Soluble metabolites in developing rice grains of four cultivars from 7 to 42 days after flowering (GC-MS)

Whole developing grains were collected at 7, 10, 14, 28 and 42 days after flowering from two indica cultivars (9311 and Qingfengai) and two japonica cultivars (Nipponbare and Nongken 58) grown in a paddy field. The grains were frozen, freeze-dried and extracted with a methanol–chloroform–water mix. The polar extracts were methoximated, trimethylsilylated and profiled by gas chromatography–mass spectrometry. These stages run from early grain filling through starch and storage-protein accumulation to desiccation and dormancy.

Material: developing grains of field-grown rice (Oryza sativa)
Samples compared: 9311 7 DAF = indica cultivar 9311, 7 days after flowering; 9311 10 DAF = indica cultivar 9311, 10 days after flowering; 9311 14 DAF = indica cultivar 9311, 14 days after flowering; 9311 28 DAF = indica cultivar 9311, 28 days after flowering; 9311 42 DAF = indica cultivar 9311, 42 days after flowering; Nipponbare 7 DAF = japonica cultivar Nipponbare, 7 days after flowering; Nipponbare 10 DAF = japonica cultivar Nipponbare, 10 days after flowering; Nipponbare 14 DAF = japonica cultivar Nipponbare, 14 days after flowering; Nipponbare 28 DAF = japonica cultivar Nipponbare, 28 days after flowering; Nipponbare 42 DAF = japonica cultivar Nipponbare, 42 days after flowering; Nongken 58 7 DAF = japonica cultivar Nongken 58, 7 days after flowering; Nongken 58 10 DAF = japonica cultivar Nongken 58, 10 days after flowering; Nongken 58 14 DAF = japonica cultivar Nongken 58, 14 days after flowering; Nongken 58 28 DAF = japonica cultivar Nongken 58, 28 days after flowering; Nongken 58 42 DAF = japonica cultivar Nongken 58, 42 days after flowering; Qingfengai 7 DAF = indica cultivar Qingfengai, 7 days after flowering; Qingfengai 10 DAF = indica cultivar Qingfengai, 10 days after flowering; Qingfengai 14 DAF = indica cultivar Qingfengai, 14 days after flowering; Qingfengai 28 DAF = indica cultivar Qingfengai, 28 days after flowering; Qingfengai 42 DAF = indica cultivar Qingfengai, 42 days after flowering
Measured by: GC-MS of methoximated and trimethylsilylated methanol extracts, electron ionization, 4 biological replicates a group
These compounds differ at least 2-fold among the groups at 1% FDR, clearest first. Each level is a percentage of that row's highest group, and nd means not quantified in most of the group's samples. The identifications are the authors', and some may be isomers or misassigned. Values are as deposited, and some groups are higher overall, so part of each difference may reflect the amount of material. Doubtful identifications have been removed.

name,9311 7 DAF,9311 10 DAF,9311 14 DAF,9311 28 DAF,9311 42 DAF,Nipponbare 7 DAF,Nipponbare 10 DAF,Nipponbare 14 DAF,Nipponbare 28 DAF,Nipponbare 42 DAF,Nongken 58 7 DAF,Nongken 58 10 DAF,Nongken 58 14 DAF,Nongken 58 28 DAF,Nongken 58 42 DAF,Qingfengai 7 DAF,Qingfengai 10 DAF,Qingfengai 14 DAF,Qingfengai 28 DAF,Qingfengai 42 DAF
Histidine,100,13,<1,<1,<1,95,50,9,<1,<1,96,33,13,<1,<1,44,3,<1,<1,1
Adenine,67,37,7,<1,<1,100,55,14,<1,<1,88,59,31,<1,<1,46,13,2,<1,<1
Galactose,22,21,2,<1,<1,76,35,7,1,2,100,38,6,<1,<1,11,2,<1,<1,1
Glyceric acid,91,53,15,1,<1,71,69,39,1,<1,84,55,34,2,<1,100,35,11,<1,<1
Fumaric acid,45,17,6,1,<1,77,33,11,2,1,100,45,25,1,<1,43,23,10,3,2
Glycine,89,37,6,<1,<1,88,60,22,3,2,100,54,34,2,1,45,13,5,2,2
beta-Alanine,44,32,5,<1,1,100,52,22,1,1,74,51,33,<1,3,22,8,3,1,2
Galactinol,24,9,8,3,4,28,19,10,1,<1,15,9,23,1,4,97,100,29,3,1
Dehydroascorbic acid,100,17,6,2,2,61,42,10,4,2,59,17,25,2,2,54,8,3,3,2
Threonic acid,83,28,8,2,2,76,62,24,5,2,83,27,19,2,2,100,21,8,4,2
Putrescine,100,49,3,2,2,76,28,15,3,2,67,69,15,2,2,30,5,2,2,2

In all four cultivars, nearly every metabolite listed, including amino acids, sugars, organic acids and putrescine, is highest at 7 or 10 days (galactinol in Nongken 58 peaks at 14 days) and falls to a small fraction of its peak by 28 days. This fits the shift from soluble intermediates to stored macromolecules during grain filling. Amounts are per dry weight, so part of the decline reflects dilution by accumulating starch; galactinol stands out as much higher in early Qingfengai grains than in the other cultivars.